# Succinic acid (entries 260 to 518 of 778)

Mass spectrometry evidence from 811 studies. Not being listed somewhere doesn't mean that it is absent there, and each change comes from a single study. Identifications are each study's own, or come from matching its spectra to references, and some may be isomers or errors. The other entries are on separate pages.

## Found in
- podocytes (Homo sapiens) | 1 study
- SH-SY5Y cells (Homo sapiens) | 1 study
- AGS cells (Homo sapiens with Helicobacter pylori) | 1 study
- AGS cells (Homo sapiens with Helicobacter pylori with Latilactobacillus sakei) | 1 study
- iPSC-derived neurons (Homo sapiens) | 1 study
- bronchial epithelial lining fluid (Homo sapiens) | 1 study
- Ramos cells (Homo sapiens) | 1 study
- B cells (Homo sapiens) | 1 study
- B cells (Homo sapiens with Human gammaherpesvirus 4) | 1 study
- PC-3M cells (Homo sapiens) | 1 study
- ciPTEC cells (Homo sapiens) | 1 study
- Calu-3 cells (Homo sapiens) | 1 study
- skin (Homo sapiens) | 1 study
- HEK293T cells (Homo sapiens) | 1 study
- patient-derived xenograft tumor (Homo sapiens with Mus musculus) | 1 study
- breast tumor (Homo sapiens) | 1 study
- meconium (Homo sapiens) | 1 study
- embryonic stem cells (Homo sapiens) | 1 study
- MIA PaCa-2 cells (Homo sapiens) | 1 study
- oropharynx (Homo sapiens) | 1 study
- SCC13 cells (Homo sapiens) | 1 study
- semen (Homo sapiens) | 1 study
- MCF-7 cells (Homo sapiens) | 1 study
- MDA-MB-231 cells (Homo sapiens) | 1 study
- HSC-3 cells (Homo sapiens) | 1 study
- ciPTEC-14.4 cells (Homo sapiens) | 1 study
- skeletal muscle (Homo sapiens) | 1 study
- small cell lung cancer cells (Homo sapiens) | 1 study
- Lu-139 xenograft tumor (Homo sapiens with Mus musculus) | 1 study
- xenograft tumor (Homo sapiens with Mus musculus) | 1 study
- glioblastoma xenograft (Homo sapiens with Mus musculus) | 1 study
- nasal mucus (Homo sapiens) | 1 study
- neuroepithelial stem cells (Homo sapiens) | 1 study
- MOLT-16 cells (Homo sapiens) | 1 study
- regulatory T cells (Homo sapiens) | 1 study
- ascending aorta (Homo sapiens) | 1 study
- colorectum (Homo sapiens) | 1 study
- OVCAR-8 cells (Homo sapiens) | 1 study
- 786-O cells (Homo sapiens) | 1 study
- follicular fluid (Homo sapiens) | 1 study
- pancreas (Homo sapiens) | 1 study
- Panc 10.05 cells (Homo sapiens) | 1 study
- beer residue (Hordeum vulgare with Triticum dicoccon) | 1 study
- leaf (Hordeum vulgare) | 1 study
- grain (Hordeum vulgare) | 1 study
- ISE6 cells (Ixodes scapularis) | 1 study
- ISE6 cells (Ixodes scapularis with Anaplasma phagocytophilum) | 1 study
- ISE6 cells (Ixodes scapularis with Borrelia burgdorferi) | 1 study
- ISE6 cells (Ixodes scapularis with Rickettsia buchneri) | 1 study
- flower (Kalanchoe fedtschenkoi) | 1 study
- shoot tip (Kalanchoe fedtschenkoi) | 1 study
- root tip (Kalanchoe fedtschenkoi) | 1 study
- stem (Kalanchoe fedtschenkoi) | 1 study
- leaf (Kandelia obovata) | 1 study
- mycelium (Kitasatospora aureofaciens) | 1 study
- cultured cells (Komagataella phaffii) | 1 study
- cultured cells (Lactiplantibacillus plantarum) | 1 study
- fermented milk (Lactococcus lactis with Bos taurus) | 1 study
- whey (Lactococcus lactis with Bos taurus) | 1 study
- shoot (Lavandula angustifolia) | 1 study
- whole plant (Lemna aequinoctialis) | 1 study
- shoot (Lotus burttii) | 1 study
- shoot (Lotus corniculatus) | 1 study
- shoot (Lotus filicaulis) | 1 study
- shoot (Lotus tenuis) | 1 study
- shoot (Lotus uliginosus) | 1 study
- bud (Lycium barbarum) | 1 study
- anterior insular cortex (Macaca fascicularis) | 1 study
- parietal cortex (Macaca fascicularis) | 1 study
- primary visual cortex (Macaca fascicularis) | 1 study
- hepatopancreas (Macrobrachium nipponense) | 1 study
- hemolymph (Macrobrachium rosenbergii) | 1 study
- flower bud (Malus domestica) | 1 study
- leaf (Medicago sativa) | 1 study
- seed (Medicago truncatula) | 1 study
- cultured cells (Mesorhizobium metallidurans) | 1 study
- cultured cells (Mesotaenium endlicherianum) | 1 study
- cultured cells (Microchloropsis gaditana) | 1 study
- cultured cells (Microcystis aeruginosa) | 1 study
- cultured cells (Micromonas pusilla) | 1 study
- root (Monochasma savatieri) | 1 study
- acute myeloid leukemia cells (Mus musculus) | 1 study
- LSK cells (Mus musculus) | 1 study
- duodenal contents (Mus musculus) | 1 study
- jejunal contents (Mus musculus) | 1 study
- ileal contents (Mus musculus) | 1 study
- enthesis interstitial fluid (Mus musculus) | 1 study
- skin (Mus musculus) | 1 study
- blood (Mus musculus) | 1 study
- dorsal skin (Mus musculus) | 1 study
- feces (Mus musculus with Chlamydia muridarum) | 1 study
- C2C12 cells (Mus musculus) | 1 study
- tumor-associated macrophages (Mus musculus) | 1 study
- oral squamous cell carcinoma (Mus musculus) | 1 study
- heart left ventricle (Mus musculus) | 1 study
- group 2 innate lymphoid cells (Mus musculus) | 1 study
- hepatocellular carcinoma (Mus musculus) | 1 study
- medial prefrontal cortex (Mus musculus) | 1 study
- feces (Mus musculus with Limosilactobacillus fermentum) | 1 study
- MSIE cells (Mus musculus) | 1 study
- MC3T3-E1 cells (Mus musculus) | 1 study
- mammary epithelial organoids (Mus musculus) | 1 study
- lung (Mus musculus) | 1 study
- J2 macrophages (Mus musculus) | 1 study
- J2 macrophages (Mus musculus with Cowpox virus) | 1 study
- gut contents (Mus musculus) | 1 study
- stomach (Mus musculus) | 1 study
- lens (Mus musculus) | 1 study
- lens fiber cells (Mus musculus) | 1 study
- epididymal white adipose tissue (Mus musculus) | 1 study
- skeletal muscle (Mus musculus) | 1 study
- visceral white adipose tissue (Mus musculus) | 1 study
- embryonic stem cells (Mus musculus) | 1 study
- prostate (Mus musculus) | 1 study
- fetal serum (Mus musculus) | 1 study
- Th1 cells (Mus musculus) | 1 study
- quadriceps muscle (Mus musculus) | 1 study
- entorhinal cortex (Mus musculus) | 1 study
- primary visual cortex (Mus musculus) | 1 study
- embryonic fibroblasts (Mus musculus) | 1 study
- mIMCD-3 cells (Mus musculus) | 1 study
- uterus (Mus musculus) | 1 study
- hematopoietic stem cells (Mus musculus) | 1 study
- renal cortex (Mus musculus) | 1 study
- renal medulla (Mus musculus) | 1 study
- macrophages (Mus musculus) | 1 study
- striatum (Mus musculus) | 1 study
- blood serum (Mus musculus with Babesia microti) | 1 study
- spleen (Mus musculus) | 1 study
- spleen (Mus musculus with Vibrio parahaemolyticus) | 1 study
- Hoxb8-ER immortalized myeloid progenitors (Mus musculus) | 1 study
- cultured cells (Mycobacterium tuberculosis) | 1 study
- cultured cells (Mycolicibacterium smegmatis) | 1 study
- leaf (Nicotiana tabacum with Bacillus velezensis) | 1 study
- leaf (Nicotiana tabacum with Enterobacter hormaechei) | 1 study
- cultured cells (Nostoc sp.) | 1 study
- head kidney monocytes/macrophages (Oreochromis niloticus) | 1 study
- blood plasma (Oryctolagus cuniculus) | 1 study
- longissimus dorsi muscle (Oryctolagus cuniculus) | 1 study
- abdominal aorta (Oryctolagus cuniculus) | 1 study
- developing grain (Oryza sativa) | 1 study
- leaf (Oryza sativa) | 1 study
- leaf sheath (Oryza sativa) | 1 study
- blood plasma (Ovis aries) | 1 study
- rumen contents (Ovis aries) | 1 study
- root (Paeonia lactiflora) | 1 study
- fruit (Panax ginseng) | 1 study
- root (Panicum virgatum with Laccaria bicolor) | 1 study
- feces (Panthera tigris altaica) | 1 study
- cultured cells (Pasteurella multocida) | 1 study
- hepatopancreas (Penaeus vannamei) | 1 study
- mycelium (Penicillium italicum) | 1 study
- root (Peucedanum praeruptorum) | 1 study
- stem (Peucedanum praeruptorum) | 1 study
- leaf (Peucedanum praeruptorum) | 1 study
- flower (Peucedanum praeruptorum) | 1 study
- fruit (Peucedanum praeruptorum) | 1 study
- cultured cells (Phaeodactylum tricornutum) | 1 study
- mycelium (Phytophthora nicotianae) | 1 study
- leaf (Piper sarmentosum) | 1 study
- flower (Piper sarmentosum) | 1 study
- fruit (Piper sarmentosum) | 1 study
- root (Piper sarmentosum) | 1 study
- stem (Piper sarmentosum) | 1 study
- leaf (Pisum sativum) | 1 study
- herbal preparation (Polygala tenuifolia with Panax ginseng with Wolfiporia cocos with Acorus tatarinowii) | 1 study
- leaf (Populus deltoides) | 1 study
- phloem (Populus deltoides) | 1 study
- phloem (Populus tremula) | 1 study
- cambium (Populus tremula) | 1 study
- expanding xylem (Populus tremula) | 1 study
- mature xylem (Populus tremula) | 1 study
- root (Populus tremula × Populus tremuloides) | 1 study
- root (Populus trichocarpa) | 1 study
- root (Populus x canescens) | 1 study
- root (Populus x canescens with Paxillus involutus) | 1 study
- cultured cells (Prochlorococcus marinus) | 1 study
- root (Prunus mume with Prunus persica) | 1 study
- root (Prunus mume) | 1 study
- stem (Prunus mume) | 1 study
- stem (Prunus mume with Prunus persica) | 1 study
- cultured cells (Prymnesium polylepis) | 1 study
- cultured cells (Prymnesium sp.) | 1 study
- cultured cells (Pseudomonas umsongensis) | 1 study
- cecal content (Rattus norvegicus) | 1 study
- myocardium (Rattus norvegicus) | 1 study
- intestinal contents (Rattus norvegicus) | 1 study
- INS-1 cells (Rattus norvegicus) | 1 study
- CTX TNA2 cells (Rattus norvegicus) | 1 study
- NRK-49F cells (Rattus norvegicus) | 1 study
- lung (Rattus norvegicus) | 1 study
- callus (Rhododendron bailiense) | 1 study
- berry (Ribes nigrum) | 1 study
- cultured cells (Ruegeria pomeroyi) | 1 study
- bark (Salix integra) | 1 study
- bark (Salix miyabeana) | 1 study
- flower (Salix songarica) | 1 study
- leaf (Salix songarica) | 1 study
- bark (Salix × jiangsuensis) | 1 study
- gill (Scapharca subcrenata) | 1 study
- shoot (Secale cereale) | 1 study
- intestine (Seriola dumerili) | 1 study
- liver (Silurus meridionalis) | 1 study
- intestinal contents (Siniperca chuatsi) | 1 study
- leaf (Solanum habrochaites) | 1 study
- glandular trichome (Solanum habrochaites) | 1 study
- fruit (Solanum lycopersicum) | 1 study
- ovary (Solanum lycopersicum) | 1 study
- leaf (Solanum lycopersicum) | 1 study
- glandular trichome (Solanum lycopersicum) | 1 study
- leaf (Solanum tuberosum with Phytophthora infestans) | 1 study
- tuber (Solanum tuberosum) | 1 study
- seed (Sorghum bicolor) | 1 study
- root (Sorghum bicolor) | 1 study
- whole plant (Spirodela polyrhiza) | 1 study
- biofilm (Staphylococcus aureus) | 1 study
- cultured cells (Streptococcus pyogenes) | 1 study
- cultured cells (Streptomyces clavuligerus) | 1 study
- embryo (Strongylocentrotus purpuratus) | 1 study
- Sertoli cells (Sus scrofa) | 1 study
- cervix (Sus scrofa) | 1 study
- endometrium (Sus scrofa) | 1 study
- colon contents (Sus scrofa) | 1 study
- jejunum (Sus scrofa) | 1 study
- placenta (Sus scrofa) | 1 study
- milk (Sus scrofa) | 1 study
- liver (Sus scrofa) | 1 study
- jejunal contents (Sus scrofa) | 1 study
- feces (Taeniopygia guttata) | 1 study
- cultured cells (Tetraselmis chuii) | 1 study
- cultured cells (Thalassiosira sp.) | 1 study
- spike (Triticum aestivum) | 1 study
- grain flour (Triticum aestivum) | 1 study
- anther (Triticum aestivum with Fusarium graminearum) | 1 study
- grain (Triticum aestivum) | 1 study
- mycelium (Verticillium dahliae) | 1 study
- cultured cells (Vibrio parahaemolyticus) | 1 study
- flower (Vitex negundo) | 1 study
- stem (Vitex negundo) | 1 study
- leaf (Vitex negundo) | 1 study
- berry (Vitis vinifera) | 1 study
- cane (Vitis vinifera) | 1 study
- wine (Vitis vinifera) | 1 study
- leaf (Withania somnifera) | 1 study
- rhizosphere soil (microbial community with Toona sinensis) | 1 study
- rhizosphere soil (microbial community with Vernicia fordii) | 1 study
- rhizosphere soil (microbial community with Cornus wilsoniana) | 1 study
- agricultural soil (microbial community) | 1 study
- grassland soil (microbial community) | 1 study
- pasture forage (microbial community) | 1 study
- forest soil (microbial community) | 1 study
- soil (microbial community with Glycine max) | 1 study
- hindgut (microbial community with Apis mellifera) | 1 study
- rhizosphere (microbial community) | 1 study
- rhizosphere soil (microbial community) | 1 study
- anaerobic microcosm (microbial community) | 1 study
- plastisphere (microbial community) | 1 study
- fermented vegetable (microbial community with Brassica napus with Allium chrysanthum) | 1 study
- hot spring microbial mat (microbial community) | 1 study